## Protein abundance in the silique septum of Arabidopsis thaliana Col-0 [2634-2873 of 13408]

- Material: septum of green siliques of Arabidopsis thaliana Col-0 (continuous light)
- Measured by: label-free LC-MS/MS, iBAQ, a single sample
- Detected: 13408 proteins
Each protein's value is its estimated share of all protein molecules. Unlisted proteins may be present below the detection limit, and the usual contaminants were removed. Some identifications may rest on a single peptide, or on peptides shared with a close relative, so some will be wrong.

| symbol | protein name | abundance (ppm) |
| --- | --- | --- |
| At1g13130 | At1g13130 | 48 |
| PPC4-2 | Probable protein phosphatase 2C 21 | 48 |
| AAPT1 | Choline/ethanolaminephosphotransferase 1 | 48 |
| TT10 | Laccase-15 | 48 |
| AT3G24200 |  | 48 |
| At5g20660 | Zn-dependent exopeptidases superfamily protein | 48 |
| At3g28220 | AT3g28220/T19D11_3 | 48 |
| EGC2 | EG45-like domain containing protein 2 | 48 |
| At3g57990 | Uncharacterized protein | 48 |
| AT5G54940 |  | 48 |
| At3g23300 | Probable methyltransferase PMT1 | 48 |
| PSP | Phosphoserine phosphatase, chloroplastic | 48 |
| CLPP3 | ATP-dependent Clp protease proteolytic subunit 3, chloroplastic | 48 |
| At2g37500 | Arginine biosynthesis bifunctional protein ArgJ, chloroplastic | 48 |
| APE1 |  | 48 |
| SYP22 | Syntaxin-22 | 48 |
| ITPK1 | Inositol-tetrakisphosphate 1-kinase 1 | 48 |
| PDIL1-3 | Protein disulfide isomerase-like 1-3 | 48 |
| At1g62000 | UPF0540 protein At1g62000 | 48 |
| BAG4 | BAG family molecular chaperone regulator 4 | 48 |
| NADP-ME4 | NADP-dependent malic enzyme 4, chloroplastic | 48 |
| At5g60460 | Protein transport protein Sec61 subunit beta | 48 |
| RABA1A | Ras-related protein RABA1a | 48 |
| At1g61900 | Uncharacterized GPI-anchored protein At1g61900 | 48 |
| ABCF4 | ABC transporter F family member 4 | 48 |
| DIR7 | Dirigent protein 7 | 48 |
| At3g19990 | Uncharacterized protein At3g19990 | 47 |
| RABF2B | Ras-related protein RABF2b | 47 |
| ERD15 | Protein EARLY RESPONSIVE TO DEHYDRATION 15 | 47 |
| At2g24440 | (thale cress) hypothetical protein | 47 |
| UGT79B8 | UDP-glycosyltransferase 79B8 | 47 |
| ATG8A | Autophagy-related protein 8a | 47 |
| DRP3B | Dynamin-related protein 3B | 47 |
| At1g12230 | transaldolase | 47 |
| TPC1 | Two pore calcium channel protein 1 | 47 |
| TRX7 | Thioredoxin H7 | 47 |
| At4g28400 | Probable protein phosphatase 2C 58 | 47 |
| At1g21850 | Sks8 | 47 |
| At2g41050 | PQ-loop repeat family protein / transmembrane family protein | 47 |
| At2g16710 | Iron-sulfur assembly protein IscA-like 1, mitochondrial | 47 |
| MRF3 | MA3 DOMAIN-CONTAINING TRANSLATION REGULATORY FACTOR 3 | 47 |
| At3g26140 | Cellulase (Glycosyl hydrolase family 5) protein | 47 |
| MYH | Adenine DNA glycosylase | 47 |
| AT5G43960 |  | 47 |
| At3g59840 | Allyl alcohol dehydrogenase-like protein | 47 |
| SCPL27 | Serine carboxypeptidase-like 27 | 47 |
| At3g02770 | Putative 4-hydroxy-4-methyl-2-oxoglutarate aldolase 1 | 47 |
| At3g14620 | Putative cytochrome P450 | 47 |
| STP1 | Sugar transport protein 1 | 47 |
| At2g01600 | Putative clathrin assembly protein At2g01600 | 47 |
| KO | Ent-kaurene oxidase, chloroplastic | 47 |
| ISPE | 4-diphosphocytidyl-2-C-methyl-D-erythritol kinase, chloroplastic | 47 |
| FPGS1 | Folylpolyglutamate synthase | 47 |
| At2g47970 | NPL4-like protein 2 | 47 |
| PSRP5 | Large ribosomal subunit protein cL37 | 47 |
| PTEN2A | Phosphatidylinositol 3,4,5-trisphosphate 3-phosphatase and protein-tyrosine-phosphatase PTEN2A | 47 |
| AVPL1 | Pyrophosphate-energized membrane proton pump 2 | 47 |
| At3g07460 | Transmembrane protein | 46 |
| PFD2 | Prefoldin subunit 2 | 46 |
| At4g23760 | CHCH domain-containing protein | 46 |
| At3g47560 | Alpha/beta-Hydrolases superfamily protein | 46 |
| SKP1B | SKP1-like protein 1B | 46 |
| PER37 | Peroxidase 37 | 46 |
| PGDH3 | D-3-phosphoglycerate dehydrogenase 3, chloroplastic | 46 |
| RBL2 | RHOMBOID-like protein 2 | 46 |
| At1g71480 | Nuclear transport factor 2 (NTF2) family protein | 46 |
| AT3G62840 |  | 46 |
| At1g76140 | Prolyl endopeptidase | 46 |
| GLOX1 | Aldehyde oxidase GLOX1 | 46 |
| FXG1 | Alpha-L-fucosidase 3 | 46 |
| D14 | Strigolactone esterase D14 | 46 |
| PFD6 | Prefoldin subunit 6 | 46 |
| At1g23460 | endo-polygalacturonase | 46 |
| At5g02570 | Histone H2B.9 | 46 |
| UGT80A2 | Sterol 3-beta-glucosyltransferase UGT80A2 | 46 |
| At4g33550 | At4g33550 | 46 |
| At3g06410 | Zinc finger CCCH domain-containing protein 34 | 46 |
| VAMP713 | Vesicle-associated membrane protein 713 | 46 |
| At1g52600 | Signal peptidase complex catalytic subunit SEC11 | 46 |
| RNS2 | Ribonuclease 2 | 46 |
| ABCC9 | ABC transporter C family member 9 | 46 |
| SKS1 | Monocopper oxidase-like protein SKS1 | 46 |
| ATG7 | Ubiquitin-like modifier-activating enzyme atg7 | 46 |
| PFP-ALPHA1 | Pyrophosphate--fructose 6-phosphate 1-phosphotransferase subunit alpha 1 | 46 |
| NAP1;1 | Nucleosome assembly protein 1;1 | 46 |
| At3g09580 | (thale cress) hypothetical protein | 46 |
| SPH15 | S-protein homolog 15 | 46 |
| At1g16790 | At1g16790 | 46 |
| STT3A | Dolichyl-diphosphooligosaccharide--protein glycosyltransferase subunit STT3A | 46 |
| UXS6 | UDP-glucuronic acid decarboxylase 6 | 46 |
| FLU | Protein FLUORESCENT IN BLUE LIGHT, chloroplastic | 46 |
| FTSZ1 | Cell division protein FtsZ homolog 1, chloroplastic | 45 |
| PRA1B4 | PRA1 family protein B4 | 45 |
| GRXC1 | Glutaredoxin-C1 | 45 |
| At1g23205 | (thale cress) hypothetical protein | 45 |
| SEC23B | Protein transport protein SEC23 B | 45 |
| PSAT2 | Phosphoserine aminotransferase 2, chloroplastic | 45 |
| At5g48790 | LOW PSII ACCUMULATION protein (DUF1995) | 45 |
| At1g80160 | GLYI7 | 45 |
| PAS2 | Very-long-chain (3R)-3-hydroxyacyl-CoA dehydratase PASTICCINO 2 | 45 |
| CJD1 | Protein CHLOROPLAST J-LIKE DOMAIN 1, chloroplastic | 45 |
| PME5 | Pectinesterase 5 | 45 |
| AT3G54200 |  | 45 |
| COV1 | Protein CONTINUOUS VASCULAR RING 1 | 45 |
| RE | Protein RETICULATA, chloroplastic | 45 |
| At2g33255 | Haloacid dehalogenase-like hydrolase domain-containing protein At2g33255 | 45 |
| GET3D | ATPase GET3D, chloroplastic | 45 |
| TIC21 | Protein TIC 21, chloroplastic | 45 |
| AT3G61540 |  | 45 |
| PDX11 | Pyridoxal 5'-phosphate synthase subunit PDX1.1 | 45 |
| At1g11820 | Glucan endo-1,3-beta-glucosidase 1 | 45 |
| At3g03150 | (thale cress) hypothetical protein | 45 |
| At2g47010 | Calcium/calcium/calmodulin-dependent Serine/Threonine-kinase | 45 |
| CYP81F1 | Cytochrome P450 81F1 | 45 |
| EIF2B | Eukaryotic translation initiation factor 2 subunit beta | 45 |
| At1g74260 | Probable phosphoribosylformylglycinamidine synthase, chloroplastic/mitochondrial | 45 |
| SP1L2 | Protein SPIRAL1-like 2 | 45 |
| LTPG29 | Non-specific lipid transfer protein GPI-anchored 29 | 45 |
| ENT1 | Equilibrative nucleotide transporter 1 | 45 |
| At5g22020 | At5g22020 | 45 |
| SPS4 | Sucrose-phosphate synthase 4 | 45 |
| At4g09750 | NAD(P)-binding Rossmann-fold superfamily protein | 45 |
| LPAT2 | 1-acyl-sn-glycerol-3-phosphate acyltransferase 2 | 45 |
| At4g00165 | Putative lipid-binding protein At4g00165 | 45 |
| LEC | Lectin-like protein LEC | 44 |
| RBSK | Ribokinase | 44 |
| At1g52820 | (thale cress) hypothetical protein | 44 |
| DCP5 | Protein decapping 5 | 44 |
| SCPL8 | Serine carboxypeptidase-like 8 | 44 |
| At5g57040 | VOC domain-containing protein | 44 |
| At3g52920 | Uncharacterized protein At3g52920 | 44 |
| At2g19680 | Copia-like retroelement pol polyprotein | 44 |
| SPDSYN2 | Spermidine synthase 2 | 44 |
| XPO1 | Protein EXPORTIN 1A | 44 |
| OVA7 | Serine--tRNA ligase, chloroplastic/mitochondrial | 44 |
| SECA1 | Protein translocase subunit SECA1, chloroplastic | 44 |
| APF1 | Aspartyl protease family protein 1 | 44 |
| CRSP | CO(2)-response secreted protease | 44 |
| CP12-2 | Calvin cycle protein CP12-2, chloroplastic | 44 |
| PP2A1 | Serine/threonine-protein phosphatase PP2A-1 catalytic subunit | 44 |
| PECT1 | Ethanolamine-phosphate cytidylyltransferase | 44 |
| At3g51050 | FG-GAP repeat-containing protein | 44 |
| REM19 | B3 domain-containing protein REM19 | 44 |
| UBC13 | Ubiquitin-conjugating enzyme E2 13 | 44 |
| KOR | Endoglucanase 25 | 44 |
| LPAT1 | 1-acyl-sn-glycerol-3-phosphate acyltransferase LPAT1, chloroplastic | 44 |
| At1g19450 | Sugar transporter ERD6-like 4 | 44 |
| GAMMA-ADR | AP-1 complex subunit gamma-1 | 44 |
| At4g09620 | Uncharacterized protein At4g09620 | 44 |
| BDX | Protein BIIDXI | 44 |
| IMPL1 | Phosphatase IMPL1, chloroplastic | 44 |
| GYRBM | DNA gyrase subunit B, mitochondrial | 44 |
| RZ1A | Glycine-rich RNA-binding protein RZ1A | 44 |
| At1g21770 | Acyl-CoA N-acyltransferases (NAT) superfamily protein | 44 |
| VCS | Enhancer of mRNA-decapping protein 4 | 44 |
| KNAT4 | Homeobox protein knotted-1-like 4 | 44 |
| PFK4 | ATP-dependent 6-phosphofructokinase 4, chloroplastic | 44 |
| AT2G40316 |  | 44 |
| UGT78D1 | Flavonol-3-O-rhamnosyltransferase | 44 |
| BCA5 | Beta carbonic anhydrase 5, chloroplastic | 44 |
| At2g25310 | ER membrane protein complex subunit-like protein (DUF2012) | 44 |
| PIRL9 | Plant intracellular Ras-group-related LRR protein 9 | 44 |
| ALT3 | Acyl-acyl carrier protein thioesterase ATL3, chloroplastic | 44 |
| ATTI7 | Defensin-like protein 192 | 44 |
| SKS2 | Monocopper oxidase-like protein SKS2 | 44 |
| At2g38610 | KH domain-containing protein At2g38610 | 44 |
| EXPA15 | Expansin-A15 | 44 |
| HISN7 | Bifunctional phosphatase IMPL2, chloroplastic | 43 |
| CYP81D1 | Cytochrome P450 81D1 | 43 |
| ACA10 | Calcium-transporting ATPase 10, plasma membrane-type | 43 |
| PYL1 | Abscisic acid receptor PYL1 | 43 |
| At3g54760 | Dentin sialophosphoprotein-like protein | 43 |
| NPF2.11 | Protein NRT1/ PTR FAMILY 2.11 | 43 |
| AT1G20220 |  | 43 |
| At3g23450 | Uncharacterized protein At3g23450 | 43 |
| At2g34250 | AT2G34250 protein | 43 |
| AAP2 | Amino acid permease 2 | 43 |
| RPS21B | Small ribosomal subunit protein eS21z | 43 |
| At4g38690 | (thale cress) hypothetical protein | 43 |
| FAX2 | Protein FATTY ACID EXPORT 2, chloroplastic | 43 |
| P4H9 | Probable prolyl 4-hydroxylase 9 | 43 |
| ATR1 | NADPH--cytochrome P450 reductase 1 | 43 |
| HO1 | Heme oxygenase 1, chloroplastic | 43 |
| ENODL13 | Early nodulin-like protein 13 | 43 |
| PIMT1 | Protein-L-isoaspartate O-methyltransferase 1 | 43 |
| OVA4 | Tryptophan--tRNA ligase, chloroplastic/mitochondrial | 43 |
| RH6 | DEAD-box ATP-dependent RNA helicase 6 | 43 |
| MSRB3 | Peptide methionine sulfoxide reductase B3 | 43 |
| At2g40020 | Nucleolar histone methyltransferase-related protein | 43 |
| At4g10140 | (thale cress) hypothetical protein | 43 |
| At3g05900 | Uncharacterized protein | 43 |
| At2g02400 | NAD(P)-binding Rossmann-fold superfamily protein | 43 |
| At2g43610 | Endochitinase At2g43610 | 43 |
| ATG3 | Autophagy-related protein 3 | 43 |
| At2g47850 | Zinc finger CCCH domain-containing protein 32 | 42 |
| At3g18790 | (thale cress) hypothetical protein | 42 |
| PCK2 | Phosphoenolpyruvate carboxykinase (ATP) 2 | 42 |
| GIF2 | GRF1-interacting factor 2 | 42 |
| At2g21960 | Expressed protein | 42 |
| CYP71B26 | Cytochrome P450 71B26 | 42 |
| At2g37690 | phosphoribosylaminoimidazole carboxylase | 42 |
| At1g70570 | Anthranilate phosphoribosyltransferase | 42 |
| At5g04420 | Acyl-CoA-binding domain-containing protein | 42 |
| PTI12 | PTI1-like tyrosine-protein kinase 2 | 42 |
| AT1G77420 |  | 42 |
| CURT1C | Protein CURVATURE THYLAKOID 1C, chloroplastic | 42 |
| VPS26A | Vacuolar protein sorting-associated protein 26A | 42 |
| ABCG7 | ABC transporter G family member 7 | 42 |
| PH1 | Pleckstrin homology domain-containing protein 1 | 42 |
| At1g51160 | Trafficking protein particle complex subunit | 42 |
| At2g20490 | H/ACA ribonucleoprotein complex subunit 3-like protein | 42 |
| AT5G17340 |  | 42 |
| NADP-ME1 | NADP-dependent malic enzyme 1 | 42 |
| GLCAK1 | Glucuronokinase 1 | 42 |
| EXPA5 | Expansin-A5 | 42 |
| PIP | Proline iminopeptidase | 42 |
| GMII | Alpha-mannosidase 2 | 42 |
| At2g17340 | Damage-control phosphatase At2g17340 | 42 |
| At5g11900 | Translation machinery-associated protein 22 | 42 |
| FAX1 | Protein FATTY ACID EXPORT 1, chloroplastic | 42 |
| CBF5 | H/ACA ribonucleoprotein complex subunit 4 | 42 |
| AT4G39960 |  | 42 |
| At1g75620 | Aldehyde oxidase GLOX | 42 |
| GRF8 | 14-3-3-like protein G-BOX factor 14 kappa | 42 |
| GGH3 | Probable gamma-glutamyl hydrolase 3 | 42 |
| HSP90-6 | Heat shock protein 90-6, mitochondrial | 41 |
| CML20 | Probable calcium-binding protein CML20 | 41 |
| UXS5 | UDP-glucuronic acid decarboxylase 5 | 41 |
| CML49 | Probable calcium-binding protein CML49 | 41 |
| PAE9 | Pectin acetylesterase 9 | 41 |
| PDLP3 | Plasmodesmata-located protein 3 | 41 |
| EXL3 | Protein EXORDIUM-like 3 | 41 |
| KIN2 | Stress-induced protein KIN2 | 41 |
| G6PD5 | Glucose-6-phosphate 1-dehydrogenase 5, cytoplasmic | 41 |
| LPCAT1 | Lysophospholipid acyltransferase 1 | 41 |
| JMJ30 | Lysine-specific demethylase JMJ30 | 41 |
| FLA18 | Fasciclin-like arabinogalactan protein 18 | 41 |
| AT5G46950 |  | 41 |
| NCER2 | Neutral ceramidase 2 | 41 |
| SEC24B | Protein transport protein SEC24 B | 41 |